**CAR 8:0;DC**

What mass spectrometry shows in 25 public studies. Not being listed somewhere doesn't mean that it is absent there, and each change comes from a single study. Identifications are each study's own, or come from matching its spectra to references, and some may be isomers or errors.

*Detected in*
* blood plasma (Homo sapiens)	7 studies
* blood serum (Mus musculus)	5 studies
* urine (Homo sapiens)	3 studies
* blood serum (Homo sapiens)	3 studies
* feces (Homo sapiens)	2 studies
* meconium (Homo sapiens)	1 study
* pancreas (Homo sapiens)	1 study
* blood plasma (Mus musculus)	1 study
* heart ventricle (Mus musculus)	1 study
* placenta (Mus musculus)	1 study
* fetal serum (Mus musculus)	1 study
* liver (Mus musculus)	1 study

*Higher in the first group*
* human EDTA blood plasma from adults in HLA-identical sibling stem cell transplant pairs; transplant recipients without GVHD (day 90) vs healthy sibling donors: 1.6× (n=30)
* human EDTA blood plasma from adults in HLA-identical sibling stem cell transplant pairs; transplant recipients at acute GVHD onset vs healthy sibling donors: 3× (n=26)
* heart ventricle tissue of mice; high-fat diet vs chow, wild type at 4 months: 3.8× (n=10)
* heart ventricle tissue of mice; high-fat diet vs chow, wild type at 10 months: 2.9× (n=6)
* heart ventricle tissue of mice; high-fat diet vs chow, ob/ob at 2 months: 2.7× (n=10)
* liver of C57BL/6 mice; high-fat high-sucrose diet vs low-fat low-sucrose diet: 1.6× (n=8)

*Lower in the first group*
* liver of C57BL/6 mice; postnatal day 56 vs postnatal day 21, vehicle-treated: 2.9× (n=6)